Polar metabolites and lipids in GM-CSF-differentiated mouse bone marrow macrophages (positive-ion HILIC LC-MS)

Bone marrow cells from male C57BL/6J mice were differentiated into macrophages over seven days with GM-CSF, a model of inflammatory, M1-like macrophages. Washed and freeze-dried cells were extracted with cold methanol. The extracts were analysed by untargeted hydrophilic-interaction chromatography with high-resolution mass spectrometry in positive-ion mode.

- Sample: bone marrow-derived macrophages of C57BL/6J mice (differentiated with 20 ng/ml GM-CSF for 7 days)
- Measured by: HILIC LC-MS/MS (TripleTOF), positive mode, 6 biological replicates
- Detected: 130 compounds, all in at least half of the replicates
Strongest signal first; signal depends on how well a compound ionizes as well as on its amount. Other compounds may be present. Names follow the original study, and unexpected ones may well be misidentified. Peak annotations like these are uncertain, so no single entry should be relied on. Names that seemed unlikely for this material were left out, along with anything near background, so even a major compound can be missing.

1. Hypoxanthine
2. Arginine
3. Nicotinamide
4. Betaine
5. PC 18:1_18:1
6. Glycerophosphocholine
7. PC 18:0_18:1
8. LPC 16:0
9. Phosphocholine
10. ADMA
11. Creatine
12. Histidine
13. Leucine
14. Phenylalanine
15. LPC 18:1
16. Cer 18:1;O2/16:0
17. Carnitine
18. LPC 18:0
19. CAR 2:0
20. Pyroglutamic acid
21. MG 16:0
22. LPE 18:0
23. Methionine
24. Glutathione disulfide
25. Taurine
26. Tyrosine
27. Glucose 1-phosphate
28. CAR 16:0
29. Glutamic acid
30. Tryptophan
31. PE 16:0_18:1
32. SM 18:1;O2/18:0
33. 5'-Methylthioadenosine
34. Argininosuccinic acid
35. Pro-Glu
36. LPE 16:0
37. Lys-Asp
38. Thymine
39. N6,N6,N6-Trimethyllysine
40. LPC 14:0
41. Pyridoxal
42. Glutathione
43. Urea
44. Phosphocreatine
45. Ornithine
46. Thiamine
47. Uracil
48. Alanine
49. Choline
50. Xanthine
51. Cytidine
52. Asparagine
53. PS 18:0_18:1
54. CAR 18:0
55. AMP
56. Adenosine
57. N6-Methyladenosine
58. Adenine
59. Glycerophosphoethanolamine
60. EPA
61. Aspartic acid
62. LPC O-18:0
63. Pantothenic acid
64. Phe-Gly
65. Ribulose 5-phosphate
66. Pro-Val
67. Threonine
68. Cer 18:1;O2/24:0
69. Pro-Asp
70. Lys-Val
71. Deoxycytidine
72. CMP
73. ADP
74. Val-Asp
75. Creatinine
76. N-Acetylglucosamine
77. Docosahexaenoic acid
78. SM 18:1;O2/22:0
79. Lys-Leu
80. Pro-Arg
81. Serine
82. Lys-Pro
83. Thr-Asp
84. Inosine
85. Arachidonic acid
86. Uridine
87. 2-Methylbutyrylcarnitine
88. Pro-Phe
89. Pyridoxine
90. Phe-Ser
91. Leu-Gly
92. Dimethylglycine
93. Lys-Asn
94. S-Adenosylhomocysteine
95. Tyr-Gly
96. Leu-Leu
97. Pro-Ala
98. Pro-Met
99. Tyr-Ile
100. Thiamine monophosphate
101. Pro-Asn
102. Thr-His
103. UDP
104. Phosphoethanolamine
105. Guanosine
106. Lys-Ser
107. Phe-Asn
108. Tyr-Asp
109. Tyr-Val
110. Tyr-Thr
111. CDP-choline
112. Pro-Tyr
113. UMP
114. Fructose 1,6-bisphosphate
115. 2'-Deoxyinosine
116. Phe-Lys
117. Phe-Ala
118. Val-Val
119. Xanthosine
120. Thr-Thr
121. dCMP
122. Riboflavin
123. NMN
124. Ser-Thr
125. Val-Met
126. Trp-Glu
127. Phe-Val
128. Hypotaurine
129. N-Acetylalanine
130. Uric acid

Hypoxanthine, arginine and nicotinamide lead the list. Choline metabolites are prominent: betaine, glycerophosphocholine, phosphocholine and several phosphatidylcholines and lysophosphatidylcholines. Arginine-pathway compounds, including asymmetric dimethylarginine, argininosuccinate, ornithine and urea, are all detected. Many short dipeptides also appear, likely from protein turnover.